## Changes in headspace volatiles of a model smear-ripened cow's-milk cheese between 7 and 31 days of ripening

Small cheeses were made aseptically from pasteurized cow's milk with a defined community of a Lactococcus lactis starter, three yeasts and five surface-ripening bacteria, then ripened at 14 °C and high humidity. Volatile compounds from the complete community were compared at 31 and 7 days using purge-and-trap GC-MS.

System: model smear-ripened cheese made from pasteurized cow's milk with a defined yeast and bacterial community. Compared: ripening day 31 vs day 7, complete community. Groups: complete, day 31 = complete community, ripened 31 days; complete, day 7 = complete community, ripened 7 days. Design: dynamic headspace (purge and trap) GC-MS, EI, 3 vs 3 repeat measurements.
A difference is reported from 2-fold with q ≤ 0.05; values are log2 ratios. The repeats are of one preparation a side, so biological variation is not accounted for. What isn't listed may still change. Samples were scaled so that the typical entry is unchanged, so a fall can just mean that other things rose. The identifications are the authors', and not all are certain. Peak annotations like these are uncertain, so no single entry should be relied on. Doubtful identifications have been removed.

Of 19 compounds tested, 6 were higher and 8 lower in “complete, day 31” than in “complete, day 7”.

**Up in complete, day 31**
Acetone  +3.1, 3/3 agree
2-Heptanone  +1.6, 3/3 agree
1-Propanol  +1.4, 3/3 agree
Octanal  +1.3, 3/3 agree
Heptanal  +1.2, 3/3 agree
2-Methyl-1-butanol  +1.1, 3/3 agree

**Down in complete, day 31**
Isobutyl acetate  -3.6, 3/3 agree
2-Methylpropanal  -3.1, 3/3 agree
Ethyl isobutyrate  -2.6, 3/3 agree
Isovaleraldehyde  -2.3, 3/3 agree
Ethyl butyrate  -1.6, 3/3 agree
2-Methylbutanal  -1.6, 3/3 agree
Isoamyl alcohol  -1.6, 3/3 agree
Isoamyl acetate  -1.0, 3/3 agree

Acetone and 2-heptanone rose with ripening, methyl ketones that fungi form from milk fat, while branched-chain aldehydes (2-methylpropanal, 2-methylbutanal, isovaleraldehyde), isoamyl alcohol and several esters such as isobutyl acetate and ethyl isobutyrate fell. All time points come from a single cheese make sampled in separate basins.